Dissolved metabolites in seawater after incubation with the black sea rod Plexaura homomalla

Colonies of Plexaura homomalla, a Caribbean gorgonian octocoral, were collected near St. John in the U.S. Virgin Islands. They were held for eight hours in filtered offshore seawater in lit, aerated tanks. The water was then refiltered, acidified and concentrated on a hydrophobic solid-phase resin, and known compounds were quantified by targeted LC-MS/MS. The measured pool mixes octocoral exudates with dissolved organic matter already present in the seawater.

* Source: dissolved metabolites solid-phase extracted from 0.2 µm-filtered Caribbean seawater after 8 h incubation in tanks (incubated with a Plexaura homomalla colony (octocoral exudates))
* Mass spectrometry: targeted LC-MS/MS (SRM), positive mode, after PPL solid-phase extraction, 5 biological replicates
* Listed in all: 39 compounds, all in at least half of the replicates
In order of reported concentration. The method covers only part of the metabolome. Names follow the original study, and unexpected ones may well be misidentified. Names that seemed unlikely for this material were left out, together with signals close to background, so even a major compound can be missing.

| rank | compound | detected in |
| --- | --- | --- |
| 1 | Choline | 5/5 |
| 2 | GABA | 5/5 |
| 3 | Phycocyanobilin | 4/5 |
| 4 | Phenylalanine | 5/5 |
| 5 | Adenine | 5/5 |
| 6 | Histamine | 4/5 |
| 7 | Asparagine | 5/5 |
| 8 | Glutathione disulfide | 5/5 |
| 9 | Tryptophan | 5/5 |
| 10 | Ornithine | 3/5 |
| 11 | Valine | 5/5 |
| 12 | N-Acetylglucosamine | 4/5 |
| 13 | Tyrosine | 5/5 |
| 14 | Caffeine | 5/5 |
| 15 | Isoleucine | 5/5 |
| 16 | Cytidine | 5/5 |
| 17 | Leucine | 4/5 |
| 18 | Adenosine | 5/5 |
| 19 | Aminobenzoic acid | 5/5 |
| 20 | Guanine | 4/5 |
| 21 | Guanosine | 5/5 |
| 22 | Aspartic acid | 4/5 |
| 23 | Kynurenine | 5/5 |
| 24 | 5'-Methylthioadenosine | 5/5 |
| 25 | Deoxycytidine | 4/5 |
| 26 | Citrulline | 3/5 |
| 27 | Tryptamine | 3/5 |
| 28 | Proline | 5/5 |
| 29 | Serine | 4/5 |
| 30 | Riboflavin | 5/5 |
| 31 | NAD+ | 3/5 |
| 32 | Alanine | 3/5 |
| 33 | S-Adenosylhomocysteine | 4/5 |
| 34 | Biotin | 5/5 |
| 35 | Arginine | 3/5 |
| 36 | Cytosine | 4/5 |
| 37 | 2-Aminoethylphosphonic acid | 4/5 |
| 38 | Methionine | 3/5 |
| 39 | Homarine | 3/5 |

Choline and the neurotransmitter GABA stand well above every other measured compound in this incubation water. Below them come the phycobilin pigment phycocyanobilin and amino acids, with phenylalanine leading that group.